## PS 16:1_18:0

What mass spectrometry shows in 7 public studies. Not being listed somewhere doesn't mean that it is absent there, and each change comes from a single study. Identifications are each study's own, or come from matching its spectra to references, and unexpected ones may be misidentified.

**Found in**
  HEK293T cells (Homo sapiens) — 1 study
  iPSC-derived brain organoids (Homo sapiens) — 1 study
  HepG2 cells (Homo sapiens) — 1 study
  skin (Mus musculus) — 1 study
  renal proximal tubule cells (Mus musculus) — 1 study
  alveolar macrophages (Mus musculus) — 1 study
  skeletal muscle satellite cells (Ovis aries) — 1 study